PE P-18:0_20:1

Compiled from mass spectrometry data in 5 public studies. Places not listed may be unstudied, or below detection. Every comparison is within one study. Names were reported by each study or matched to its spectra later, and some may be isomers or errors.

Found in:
- cerebral cortex (Homo sapiens) [1 study]
- corpus callosum (Homo sapiens) [1 study]
- heart (Mus musculus) [1 study]
- brain (Mus musculus) [1 study]
- blubber (Tursiops truncatus) [1 study]